## DG 30:1

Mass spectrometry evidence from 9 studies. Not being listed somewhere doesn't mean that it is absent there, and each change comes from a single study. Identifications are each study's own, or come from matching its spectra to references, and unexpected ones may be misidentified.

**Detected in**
- blood plasma (Homo sapiens) | 3 studies
- breast milk (Homo sapiens) | 1 study
- feces (Homo sapiens) | 1 study
- gastrocnemius muscle (Mus musculus) | 1 study
- liver (Mus musculus) | 1 study
- skeletal muscle (Mus musculus) | 1 study

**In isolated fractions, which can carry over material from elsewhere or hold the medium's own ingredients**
- cultured cells, extracellular vesicles (Bacillus cereus) | 1 study
- abdomen, cuticle surface (Drosophila melanogaster) | 1 study
- adult, cuticle surface (Drosophila melanogaster) | 1 study

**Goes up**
- transplant recipients without GvHD (day 90) vs healthy sibling donors [EDTA blood plasma of adults]: 1.8x (n=31)
- transplant recipients at acute GvHD onset vs healthy sibling donors [EDTA blood plasma of adults]: 1.6x (n=12)
- high-fat diet vs standard diet, wild type [liver of adult male C57BL/6J mice]: 12x (n=5)
- high-fat diet vs standard diet, NQO1 transgenic [liver of adult male C57BL/6J mice]: 15x (n=5)
- high-fat diet vs standard diet, wild type [skeletal muscle of adult male C57BL/6J mice]: 25x (n=5)
- high-fat diet vs standard diet, NQO1 transgenic [skeletal muscle of adult male C57BL/6J mice]: 28x (n=5)
- high-fat diet vs standard diet, NQO1 transgenic [visceral white adipose tissue of adult male C57BL/6J mice]: 57x (n=5)